## Polar metabolites and lipids in DSS-inflamed mouse colon from Pck1-intact littermate controls, positive ion mode

Colon tissue was collected from mice seven days after dextran sulfate sodium (DSS) treatment, a chemical injury that models ulcerative colitis. These animals are littermate controls with intact Pck1 in a study of an intestinal epithelium-specific Pck1 knockout. Pck1 encodes cytosolic phosphoenolpyruvate carboxykinase, the enzyme that commits oxaloacetate to gluconeogenesis. Extracts were profiled by untargeted liquid chromatography–mass spectrometry in positive ion mode.

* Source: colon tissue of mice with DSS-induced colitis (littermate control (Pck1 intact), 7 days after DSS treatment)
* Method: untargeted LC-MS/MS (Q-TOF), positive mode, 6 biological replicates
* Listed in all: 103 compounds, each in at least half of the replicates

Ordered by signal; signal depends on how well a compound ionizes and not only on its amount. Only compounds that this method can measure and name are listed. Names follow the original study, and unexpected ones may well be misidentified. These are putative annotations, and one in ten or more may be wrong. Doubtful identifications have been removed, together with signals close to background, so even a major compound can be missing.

Carnitine; Creatine; Phosphocholine; LPC 18:0; CAR 2:0; PC 16:0_16:0; SM 34:1;O2; PC 16:0_18:2; PC 18:0_20:4; PC 18:0_18:2; Arginine; LPC 15:0; LPC 18:1; Betaine.
Taurine; Hypoxanthine; SM 18:1;O2/18:0; PC 14:0_16:0; N-Acetylgalactosamine; PC 18:0_22:6; Histidine; DG 16:0_18:1; LPC 18:2; PC O-16:0/18:1; PC 16:0_22:6; PC O-16:0/20:5; LPE 18:1; Thiamine.
Leucine; DG 18:2_18:2; DG 18:1_18:2; Isobutyrylcarnitine; PE 18:1_18:1; LPC 17:0; SM 18:1;O2/24:1; TG 18:1_18:1_18:2; CAR 16:0; LPC P-16:0; Choline; MG 18:2; DG 18:1_18:1; N6,N6,N6-Trimethyllysine.
GABA; Glutamine; TG 16:0_18:1_18:1; Creatinine; PE O-18:1_20:4; SM 18:1;O2/22:0; PC P-18:0/22:6; Leu-Pro; Trimethylamine N-oxide; Adenine; Pantothenic acid; Methionine sulfoxide; Methionine; Nicotinic acid.
MG 20:4; 1-Methyladenosine; CAR 18:2; 1-Methylhistidine; Citrulline; PE 16:0_22:6; Adenosine; LPC P-18:0; PC P-18:0/18:1; MG 18:1; PS 18:0_20:4; PS 18:0_22:6; DG 16:0_16:0; SM 18:1;O2/24:0.
CAR 14:0; PC O-16:0/22:6; MG 18:0; TG 18:1_18:1_18:1; N6-Methyllysine; Linoleoyl ethanolamide; 7-Methylguanosine; 4-Guanidinobutanoic acid; Glutamic acid; Glu-Arg; Riboflavin; Xanthine; Uridine; CAR 12:0.
Palmitoylethanolamide; PE 18:0_22:6; Stearoyl ethanolamide; Val-Leu; Guanine; Pro-Asp; Carbamoylaspartic acid; FA 18:3; Glu-Ser; Pro-Phe; Glucose 6-phosphate; Ursodeoxycholic acid; Pro-Gln; Glycerophosphoethanolamine.
Anserine; Val-Val; Glu-Ala; Leu-Val; Ser-Phe.

Carnitine, creatine and phosphocholine lead the list, followed by abundant choline-containing lipids such as lysophosphatidylcholines, phosphatidylcholines and sphingomyelins, plus a series of acylcarnitines. Signal intensities in positive mode favour readily protonated, choline- and amine-bearing compounds, so ranks across different chemical classes are not a direct measure of relative amounts. Whole colon includes the muscle wall, blood and inflamed infiltrate as well as epithelium, and all of these contribute to the profile.